**2-Undecanone**

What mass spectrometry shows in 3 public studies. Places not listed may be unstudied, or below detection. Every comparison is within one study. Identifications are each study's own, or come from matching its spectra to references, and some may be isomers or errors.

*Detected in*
* cheese (Ovis aries with Penicillium roqueforti)  1 study
* salt marsh sediment (microbial community)  1 study

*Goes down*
* 48 h vs 24 h after inoculation — headspace volatiles of Francisella tularensis subsp. novicida U112 liquid cultures — 6.8× (n=3)